**TCA cycle intermediates and related small metabolites in plasma extracellular vesicles from healthy human donors**

Extracellular vesicles were isolated from the peripheral blood plasma of healthy donors by size-exclusion chromatography and ultrafiltration. They served as the healthy reference in a study of circulating vesicles in acute myeloid leukemia. Vesicle extracts were measured by targeted GC-MS/MS against calibration curves for a small panel of TCA cycle intermediates, sugars, lactate and urea.

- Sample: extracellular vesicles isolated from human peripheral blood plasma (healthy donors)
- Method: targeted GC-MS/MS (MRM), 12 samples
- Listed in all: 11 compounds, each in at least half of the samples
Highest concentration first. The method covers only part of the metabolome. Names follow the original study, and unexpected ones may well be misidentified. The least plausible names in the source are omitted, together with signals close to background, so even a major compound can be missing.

Urea; Succinic acid; Lactic acid; Glucose; Glucose 6-phosphate; Fumaric acid; Malic acid; Citric acid; 2-Oxoglutaric acid; Isocitric acid; Aconitic acid.

Urea is the most abundant compound, followed by succinic acid, lactic acid and glucose. The other TCA cycle intermediates (fumarate, malate, citrate, 2-oxoglutarate, isocitrate and aconitate) are measured at lower levels. Only a predefined panel was measured, and small molecules from plasma that were isolated along with the vesicles may contribute to what is detected.